# MGMG 16:3

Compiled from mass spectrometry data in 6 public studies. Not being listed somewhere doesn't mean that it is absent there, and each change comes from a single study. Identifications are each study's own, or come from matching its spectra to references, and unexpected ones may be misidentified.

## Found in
• shoot (Arabidopsis thaliana) [1 study]
• leaf (Arabidopsis thaliana) [1 study]
• leaf (Arabidopsis thaliana with Botrytis cinerea) [1 study]
• cultured cells (Chlorella) [1 study]
• cultured cells (Chlorella sp.) [1 study]
• bulbil (Dioscorea polystachya) [1 study]

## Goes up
• sertraline 1960 µg/L (24 h) vs DMSO solvent control, in cultured cells of the green microalga Raphidocelis subcapitata: 1.6-fold (n=5)
• ino80 mutant vs wild type, 12 h after Botrytis cinerea inoculation, in leaves of 5-6-week-old Arabidopsis thaliana plants: 2.1-fold (n=6)